== Choline and ethanolamine phospholipid species in erythrocytes of very preterm human infants ==

Red blood cells were collected within 48 hours of birth from infants born before 29 weeks of gestation, some of whom later developed retinopathy of prematurity. Their lipids were extracted and analysed by hydrophilic interaction chromatography with high-resolution mass spectrometry. The analysis targeted choline and ethanolamine glycerophospholipids, including ethanolamine plasmalogens, which carry a vinyl-ether-linked chain and are thought to act as reservoirs of polyunsaturated fatty acids such as arachidonic acid (20:4, n-6) and docosahexaenoic acid (22:6, n-3). Early sampling was intended to limit the influence of postnatal feeding on membrane lipid composition.

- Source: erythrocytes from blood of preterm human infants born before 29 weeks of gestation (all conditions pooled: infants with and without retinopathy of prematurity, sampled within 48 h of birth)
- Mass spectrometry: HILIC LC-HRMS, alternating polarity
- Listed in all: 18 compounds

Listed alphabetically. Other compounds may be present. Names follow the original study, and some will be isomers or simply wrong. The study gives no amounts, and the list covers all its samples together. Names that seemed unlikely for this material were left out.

- PC 14:0_16:0
- PC 16:0_16:0
- PC 16:0_16:1
- PC 16:0_18:0
- PC 16:0_18:1
- PC 16:0_18:2
- PC 18:0_18:1
- PC 18:0_20:4
- PC 18:1_18:1
- PC 18:1_18:2
- PE 16:0_18:1
- PE 18:0_22:6
- PE P-16:0/18:1
- PE P-16:0/20:4
- PE P-16:0/22:6
- PE P-18:0/22:4
- PE P-18:1/22:4
- PE P-18:1/22:6

The phosphatidylcholines listed mostly pair palmitic or stearic acid with saturated, monounsaturated or linoleic chains, while most of the ethanolamine species, especially the plasmalogens, carry the long polyunsaturated chains 20:4, 22:4 and 22:6. This fits the known enrichment of polyunsaturated fatty acids in ethanolamine plasmalogens of red cell membranes. Only choline and ethanolamine glycerophospholipids were targeted, so other classes such as phosphatidylserine and phosphatidylinositol were not analysed.